== Polar metabolites in LPS-stimulated mouse macrophages (HILIC, negative ion mode) ==

Mouse macrophages were kept in control medium for a day and then stimulated for 24 hours with bacterial lipopolysaccharide (LPS). LPS activates Toll-like receptor 4 and switches macrophages to an inflammatory state that relies heavily on glycolysis. These cells were the untreated comparison in a study of how TGF-β pretreatment reshapes macrophage metabolism. Polar extracts were profiled by hydrophilic-interaction chromatography with negative-mode mass spectrometry.

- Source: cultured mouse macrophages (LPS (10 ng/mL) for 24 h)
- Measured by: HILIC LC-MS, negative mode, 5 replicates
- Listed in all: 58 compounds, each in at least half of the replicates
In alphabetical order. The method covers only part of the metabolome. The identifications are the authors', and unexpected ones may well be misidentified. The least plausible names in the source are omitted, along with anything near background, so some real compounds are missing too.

- 2-Hydroxyglutaric acid
- 2-Oxoglutaric acid
- 4-Hydroxyproline
- Aconitic acid
- ADP
- ADP-ribose
- Alanine
- AMP
- Arginine
- Asparagine
- Aspartic acid
- ATP
- Carbamoylaspartic acid
- Citric acid or Isocitric acid
- CMP-N-acetylneuraminic acid
- Creatine
- Dihydroorotic acid
- FAD
- Fructose 6-phosphate
- Fumaric acid
- GDP
- Glucosamine 6-phosphate
- Glucose 6-phosphate
- Glutamic acid
- Glutathione disulfide
- Glycerophosphoethanolamine
- Glycine
- GMP
- Guanosine
- Inosine
- Lactic acid
- Leucine
- Lysine
- Malic acid
- myo-Inositol
- NAD+
- Ornithine
- Pantothenic acid
- PE 18:1_18:1
- Phenylalanine
- Phosphoethanolamine
- PI 16:0_20:4
- PI 18:0_22:6
- PI 18:1_18:1
- PI 18:1_18:2
- Proline
- PS 16:0_18:1
- PS 18:0_18:1
- PS 18:0_20:4
- PS 18:0_22:6
- Pseudouridine
- Ribulose 5-phosphate
- Succinic acid
- UDP-glucuronic acid
- UDP-N-acetylglucosamine
- UMP
- Uracil
- Xanthine

The list covers much of central metabolism: glycolytic and pentose phosphate sugar phosphates, the TCA-cycle acids from citrate to malate, lactate, and adenine and guanine nucleotides together with NAD+ and FAD. Carbamoylaspartate and dihydroorotate, early intermediates of pyrimidine synthesis, are also present. Annotations come from accurate-mass database matching in an untargeted survey, so individual names are tentative.